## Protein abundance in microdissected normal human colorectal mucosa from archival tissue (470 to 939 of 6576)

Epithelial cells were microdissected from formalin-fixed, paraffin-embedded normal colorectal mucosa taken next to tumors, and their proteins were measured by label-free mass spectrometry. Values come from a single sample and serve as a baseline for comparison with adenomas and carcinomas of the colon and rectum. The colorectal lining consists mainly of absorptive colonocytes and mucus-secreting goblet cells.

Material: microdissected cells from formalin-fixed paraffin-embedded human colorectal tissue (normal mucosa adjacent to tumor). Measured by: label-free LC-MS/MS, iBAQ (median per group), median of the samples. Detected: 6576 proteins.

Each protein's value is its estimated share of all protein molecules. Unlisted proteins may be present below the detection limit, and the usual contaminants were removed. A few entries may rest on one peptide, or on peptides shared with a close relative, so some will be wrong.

| rank | gene | amount (ppm) |
| --- | --- | --- |
| 470 | LRPPRC | 410 |
| 471 | MAOB | 410 |
| 472 | PPP1CB | 410 |
| 473 | ANXA6 | 410 |
| 474 | ATP5MF | 400 |
| 475 | IDH3A | 400 |
| 476 | NDUFA13 | 400 |
| 477 | RTCB | 400 |
| 478 | DDX17 | 400 |
| 479 | MAGOH | 390 |
| 480 | GANAB | 390 |
| 481 | FKBP2 | 390 |
| 482 | HNRNPH3 | 390 |
| 483 | MYDGF | 390 |
| 484 | CCT4 | 390 |
| 485 | FGG | 390 |
| 486 | ATP2A2 | 390 |
| 487 | ASS1 | 390 |
| 488 | HMGA1 | 380 |
| 489 | CAPN1 | 380 |
| 490 | ARPC1B | 380 |
| 491 | PSMB4 | 380 |
| 492 | RAB8A | 380 |
| 493 | APOD | 380 |
| 494 | LRRC59 | 370 |
| 495 | TIMM13 | 370 |
| 496 | IMMT | 370 |
| 497 | CNDP2 | 370 |
| 498 | ASL | 370 |
| 499 | DECR1 | 370 |
| 500 | S100A16 | 360 |
| 501 | FTH1 | 360 |
| 502 | RPL17 | 360 |
| 503 | CCT7 | 360 |
| 504 | ALDH7A1 | 360 |
| 505 | SERPINB6 | 360 |
| 506 | GLO1 | 360 |
| 507 | SRSF2 | 360 |
| 508 | STIP1 | 360 |
| 509 | EIF1AX | 360 |
| 510 | CTNNA1 | 360 |
| 511 | ATOX1 | 360 |
| 512 | TFAM | 350 |
| 513 | NIPSNAP2 | 350 |
| 514 | ALDH6A1 | 350 |
| 515 | GNAI2 | 350 |
| 516 | RAB25 | 350 |
| 517 | EIF4H | 350 |
| 518 | ATP5PF | 350 |
| 519 | CYB5R3 | 350 |
| 520 | RPS27 | 350 |
| 521 | PMM2 | 350 |
| 522 | UGP2 | 350 |
| 523 | HBD | 350 |
| 524 | IVD | 350 |
| 525 | DYNLRB1 | 350 |
| 526 | PDGFRB | 350 |
| 527 | EPCAM | 350 |
| 528 | NDUFB10 | 350 |
| 529 | ARCN1 | 340 |
| 530 | NDUFA8 | 340 |
| 531 | LGALS9 | 340 |
| 532 | SSB | 340 |
| 533 | DCXR | 340 |
| 534 | UBA1 | 340 |
| 535 | MYCBP | 340 |
| 536 | ANXA7 | 340 |
| 537 | RPL32 | 340 |
| 538 | SRSF1 | 340 |
| 539 | SAR1A | 340 |
| 540 | RPN2 | 340 |
| 541 | CKAP4 | 330 |
| 542 | YBX1 | 330 |
| 543 | NDRG1 | 330 |
| 544 | TPM1 | 330 |
| 545 | PAICS | 330 |
| 546 | GSR | 330 |
| 547 | PCNA | 330 |
| 548 | HPX | 330 |
| 549 | ACADM | 330 |
| 550 | FAU | 330 |
| 551 | TXNDC17 | 330 |
| 552 | HSD17B11 | 330 |
| 553 | CAT | 330 |
| 554 | CYB5A | 330 |
| 555 | CLDN3 | 330 |
| 556 | GLRX | 330 |
| 557 | SKP1 | 330 |
| 558 | COA3 | 320 |
| 559 | LSM3 | 320 |
| 560 | PDHA1 | 320 |
| 561 | ANXA3 | 320 |
| 562 | NDRG2 | 320 |
| 563 | RPLP1 | 320 |
| 564 | DDOST | 320 |
| 565 | TPD52L2 | 320 |
| 566 | IQGAP1 | 320 |
| 567 | FKBP1A | 320 |
| 568 | CNN1 | 320 |
| 569 | DPM3 | 310 |
| 570 | EIF2S2 | 310 |
| 571 | LAP3 | 310 |
| 572 | LTA4H | 310 |
| 573 | GFPT1 | 310 |
| 574 | MAPRE1 | 310 |
| 575 | GALE | 310 |
| 576 | WARS1 | 310 |
| 577 | ERGIC1 | 310 |
| 578 | HEXB | 310 |
| 579 | PABPC1 | 310 |
| 580 | MRPL49 | 310 |
| 581 | EPHX1 | 300 |
| 582 | PSMB2 | 300 |
| 583 | TUBA4A | 300 |
| 584 | PSMC2 | 300 |
| 585 | HNRNPF | 300 |
| 586 | NARS1 | 300 |
| 587 | CPT2 | 300 |
| 588 | CIRBP | 300 |
| 589 | SUCLA2 | 300 |
| 590 | PFKL | 300 |
| 591 | GMFB | 300 |
| 592 | RBM8A | 290 |
| 593 | LXN | 290 |
| 594 | NIPSNAP1 | 290 |
| 595 | MGST3 | 290 |
| 596 | CTSG | 290 |
| 597 | SSR4 | 290 |
| 598 | TARDBP | 290 |
| 599 | VAPB | 290 |
| 600 | H1-3 | 290 |
| 601 | DPT | 290 |
| 602 | SERPINA3 | 290 |
| 603 | YWHAQ | 290 |
| 604 | SND1 | 280 |
| 605 | ITGB1 | 280 |
| 606 | PSMA2 | 280 |
| 607 | SNX3 | 280 |
| 608 | SEPTIN11 | 280 |
| 609 | ILF3 | 280 |
| 610 | SNRPG | 280 |
| 611 | COPE | 280 |
| 612 | DYNLL2 | 280 |
| 613 | SARNP | 280 |
| 614 | CLTA | 280 |
| 615 | CACYBP | 280 |
| 616 | OGDH | 270 |
| 617 | PDAP1 | 270 |
| 618 | EIF2S1 | 270 |
| 619 | UQCRQ | 270 |
| 620 | GPX2 | 270 |
| 621 | MT-ND3 | 270 |
| 622 | SNRPA | 270 |
| 623 | LAMTOR4 | 270 |
| 624 | RCN1 | 270 |
| 625 | HARS1 | 270 |
| 626 | SEC11C | 270 |
| 627 | FAM162A | 270 |
| 628 | NDUFA10 | 270 |
| 629 | STT3A | 270 |
| 630 | NNT | 270 |
| 631 | H1-10 | 270 |
| 632 | NUDT5 | 270 |
| 633 | NDUFB3 | 270 |
| 634 | SCP2 | 270 |
| 635 | NDUFB5 | 270 |
| 636 | PRG2 | 260 |
| 637 | BLVRB | 260 |
| 638 | CMAS | 260 |
| 639 | ERP44 | 260 |
| 640 | ARL1 | 260 |
| 641 | MIX23 | 260 |
| 642 | HTATIP2 | 260 |
| 643 | CD59 | 260 |
| 644 | RALA | 260 |
| 645 | GGCT | 260 |
| 646 | PLS1 | 260 |
| 647 | XRCC5 | 260 |
| 648 | RAB18 | 260 |
| 649 | NIBAN2 | 260 |
| 650 | SEPTIN7 | 260 |
| 651 | MTHFD1 | 260 |
| 652 | ME2 | 260 |
| 653 | EML2 | 260 |
| 654 | EIF1 | 260 |
| 655 | SLC25A11 | 260 |
| 656 | ABHD11 | 260 |
| 657 | GPD1L | 260 |
| 658 | PPP2R1A | 260 |
| 659 | RNPEP | 260 |
| 660 | SPR | 260 |
| 661 | HMGB3 | 250 |
| 662 | PGLS | 250 |
| 663 | RBM3 | 250 |
| 664 | HDLBP | 250 |
| 665 | FGA | 250 |
| 666 | IST1 | 250 |
| 667 | AZGP1 | 250 |
| 668 | COX7A2L | 250 |
| 669 | NUCKS1 | 250 |
| 670 | LMAN1 | 250 |
| 671 | NDUFV1 | 250 |
| 672 | PRKAR2A | 250 |
| 673 | JUP | 250 |
| 674 | SNX12 | 250 |
| 675 | TMT1A | 250 |
| 676 | PCCB | 250 |
| 677 | LYPLA1 | 250 |
| 678 | CEACAM5 | 250 |
| 679 | KHSRP | 240 |
| 680 | HNRNPUL2 | 240 |
| 681 | CES2 | 240 |
| 682 | LETM1 | 240 |
| 683 | OGN | 240 |
| 684 | PABPN1 | 240 |
| 685 | PCMT1 | 240 |
| 686 | BCAS1 | 240 |
| 687 | CDH1 | 240 |
| 688 | RRBP1 | 240 |
| 689 | FLNB | 240 |
| 690 | EIF4A2 | 240 |
| 691 | DPYSL2 | 240 |
| 692 | SLC25A1 | 240 |
| 693 | HSD11B2 | 240 |
| 694 | CLTC | 240 |
| 695 | PDCD6IP | 240 |
| 696 | MRPL41 | 240 |
| 697 | CDC37 | 240 |
| 698 | TMED9 | 240 |
| 699 | PRMT1 | 240 |
| 700 | FKBP4 | 240 |
| 701 | LIN7C | 240 |
| 702 | ETF1 | 230 |
| 703 | MYO1D | 230 |
| 704 | STARD10 | 230 |
| 705 | APEH | 230 |
| 706 | FUCA1 | 230 |
| 707 | LGALS3BP | 230 |
| 708 | HEXA | 230 |
| 709 | FKBP3 | 230 |
| 710 | SBDS | 230 |
| 711 | MYL3 | 230 |
| 712 | PNP | 230 |
| 713 | NDUFS4 | 230 |
| 714 | HMGN2 | 230 |
| 715 | DCN | 230 |
| 716 | FGB | 230 |
| 717 | SEPTIN2 | 230 |
| 718 | COPB2 | 230 |
| 719 | APMAP | 230 |
| 720 | RBBP7 | 220 |
| 721 | HK1 | 220 |
| 722 | FARSB | 220 |
| 723 | VAMP3 | 220 |
| 724 | ALDH1B1 | 220 |
| 725 | CLCA4 | 220 |
| 726 | MTPN | 220 |
| 727 | NDUFV2 | 220 |
| 728 | EIF3G | 220 |
| 729 | TTR | 220 |
| 730 | VPS29 | 220 |
| 731 | AKR7A2 | 220 |
| 732 | EIF4A3 | 220 |
| 733 | EDF1 | 220 |
| 734 | ANP32B | 220 |
| 735 | DHRS7 | 220 |
| 736 | GOLPH3L | 220 |
| 737 | RAB5C | 220 |
| 738 | ATIC | 220 |
| 739 | ARFIP1 | 220 |
| 740 | HNRNPAB | 220 |
| 741 | DHX9 | 220 |
| 742 | GNB1 | 220 |
| 743 | TRAPPC3 | 220 |
| 744 | NDUFA5 | 220 |
| 745 | HSDL2 | 220 |
| 746 | ENSA | 220 |
| 747 | CTSA | 220 |
| 748 | GNAS | 220 |
| 749 | AKR1C3 | 210 |
| 750 | EIF3H | 210 |
| 751 | MUCL1 | 210 |
| 752 | HSD17B4 | 210 |
| 753 | NAPA | 210 |
| 754 | PAPSS2 | 210 |
| 755 | CRYAB | 210 |
| 756 | PPA2 | 210 |
| 757 | TPT1 | 210 |
| 758 | RAD23A | 210 |
| 759 | NIPSNAP3A | 210 |
| 760 | HMGCL | 210 |
| 761 | SDF2L1 | 210 |
| 762 | NDUFA12 | 210 |
| 763 | NDUFA7 | 210 |
| 764 | ACTR1A | 210 |
| 765 | MAT2A | 210 |
| 766 | RUVBL2 | 210 |
| 767 | KRAS | 210 |
| 768 | CYB5B | 210 |
| 769 | HEBP2 | 210 |
| 770 | RNASE2 | 210 |
| 771 | SARS1 | 210 |
| 772 | EIF6 | 200 |
| 773 | LMNB2 | 200 |
| 774 | SEC13 | 200 |
| 775 | TWF1 | 200 |
| 776 | GM2A | 200 |
| 777 | VASP | 200 |
| 778 | POSTN | 200 |
| 779 | ATP6V1E1 | 200 |
| 780 | KCTD12 | 200 |
| 781 | COPZ1 | 200 |
| 782 | HNRNPA3 | 200 |
| 783 | CD47 | 200 |
| 784 | HMGN4 | 200 |
| 785 | TPMT | 200 |
| 786 | COA6 | 200 |
| 787 | FUBP1 | 200 |
| 788 | TIMM9 | 200 |
| 789 | PLPBP | 200 |
| 790 | DDX1 | 200 |
| 791 | LSM8 | 200 |
| 792 | LBR | 200 |
| 793 | RARS1 | 200 |
| 794 | NPEPPS | 200 |
| 795 | VAPA | 200 |
| 796 | TECR | 200 |
| 797 | ARPC1A | 200 |
| 798 | DYNLL1 | 200 |
| 799 | PDCD5 | 190 |
| 800 | PTRHD1 | 190 |
| 801 | DLAT | 190 |
| 802 | HSPA6 | 190 |
| 803 | ADIRF | 190 |
| 804 | PSMD13 | 190 |
| 805 | COMT | 190 |
| 806 | GOLM1 | 190 |
| 807 | ABRACL | 190 |
| 808 | ATP5MJ | 190 |
| 809 | NDUFA9 | 190 |
| 810 | VAT1 | 190 |
| 811 | PCBP2 | 190 |
| 812 | SYNJ2BP | 190 |
| 813 | CPNE3 | 190 |
| 814 | MRPS17 | 190 |
| 815 | ARPC3 | 190 |
| 816 | TXNDC12 | 190 |
| 817 | GMPPB | 190 |
| 818 | PET100 | 190 |
| 819 | CAPN2 | 190 |
| 820 | AFG3L2 | 190 |
| 821 | ISOC1 | 190 |
| 822 | PSMC6 | 190 |
| 823 | SNU13 | 190 |
| 824 | FUS | 190 |
| 825 | TP53I3 | 190 |
| 826 | GNAQ | 190 |
| 827 | EEF1E1 | 190 |
| 828 | TMED5 | 190 |
| 829 | GALM | 190 |
| 830 | EWSR1 | 190 |
| 831 | UBL5 | 180 |
| 832 | CLIC4 | 180 |
| 833 | MYL9 | 180 |
| 834 | RTRAF | 180 |
| 835 | NAMPT | 180 |
| 836 | CASP6 | 180 |
| 837 | MSN | 180 |
| 838 | VDAC3 | 180 |
| 839 | PSMC5 | 180 |
| 840 | ANXA13 | 180 |
| 841 | EIF5 | 180 |
| 842 | CORO1C | 180 |
| 843 | SHMT2 | 180 |
| 844 | AKR1B1 | 180 |
| 845 | UBE2L3 | 180 |
| 846 | COPA | 180 |
| 847 | ATP6V1B2 | 180 |
| 848 | BUB3 | 180 |
| 849 | HM13 | 180 |
| 850 | EIF3E | 180 |
| 851 | FDPS | 180 |
| 852 | PRKAR1A | 180 |
| 853 | COPG1 | 180 |
| 854 | VAMP8 | 180 |
| 855 | CRYZ | 180 |
| 856 | ARF5 | 180 |
| 857 | CPT1A | 170 |
| 858 | COL6A2 | 170 |
| 859 | KLK1 | 170 |
| 860 | MESD | 170 |
| 861 | CST3 | 170 |
| 862 | DARS1 | 170 |
| 863 | NDUFS5 | 170 |
| 864 | ACSL5 | 170 |
| 865 | MTAP | 170 |
| 866 | KARS1 | 170 |
| 867 | RPL37 | 170 |
| 868 | GLTP | 170 |
| 869 | EIF3L | 170 |
| 870 | FAHD1 | 170 |
| 871 | HIBCH | 170 |
| 872 | GIGYF2 | 170 |
| 873 | PTGR1 | 170 |
| 874 | TMEM11 | 170 |
| 875 | VTA1 | 170 |
| 876 | GPX1 | 170 |
| 877 | PSPC1 | 170 |
| 878 | USP14 | 170 |
| 879 | UBE2I | 170 |
| 880 | AK1 | 170 |
| 881 | TRAP1 | 170 |
| 882 | CCDC71L | 170 |
| 883 | PPP1R7 | 170 |
| 884 | SNX2 | 170 |
| 885 | EIF3J | 170 |
| 886 | ARHGAP1 | 170 |
| 887 | WFDC2 | 170 |
| 888 | EIF3I | 170 |
| 889 | MAPK1 | 170 |
| 890 | CNPY2 | 160 |
| 891 | SPTAN1 | 160 |
| 892 | HSPA4 | 160 |
| 893 | OSTC | 160 |
| 894 | BPNT1 | 160 |
| 895 | PSMD11 | 160 |
| 896 | STRAP | 160 |
| 897 | MRPL43 | 160 |
| 898 | CPA3 | 160 |
| 899 | ALYREF | 160 |
| 900 | G3BP1 | 160 |
| 901 | TOMM6 | 160 |
| 902 | TOMM20 | 160 |
| 903 | MRPS6 | 160 |
| 904 | CRYL1 | 160 |
| 905 | COL6A3 | 160 |
| 906 | HPRT1 | 160 |
| 907 | SDC1 | 160 |
| 908 | ACO1 | 160 |
| 909 | NSFL1C | 160 |
| 910 | RAB35 | 160 |
| 911 | GLIPR2 | 160 |
| 912 | MRPL18 | 160 |
| 913 | EIF2S3 | 160 |
| 914 | BZW1 | 160 |
| 915 | PPCS | 160 |
| 916 | EIF4EBP1 | 160 |
| 917 | TES | 160 |
| 918 | EIF3B | 160 |
| 919 | SNRPD1 | 160 |
| 920 | NDUFB6 | 160 |
| 921 | REG4 | 160 |
| 922 | TOMM40 | 160 |
| 923 | CNN2 | 160 |
| 924 | COQ9 | 150 |
| 925 | RAB21 | 150 |
| 926 | PSMD2 | 150 |
| 927 | PACSIN2 | 150 |
| 928 | PSMB7 | 150 |
| 929 | ADH1B | 150 |
| 930 | UCHL1 | 150 |
| 931 | RAB43 | 150 |
| 932 | DNAJB11 | 150 |
| 933 | GRB2 | 150 |
| 934 | DDX5 | 150 |
| 935 | PURA | 150 |
| 936 | SLC25A20 | 150 |
| 937 | NDUFS8 | 150 |
| 938 | NDUFB9 | 150 |
| 939 | SYNCRIP | 150 |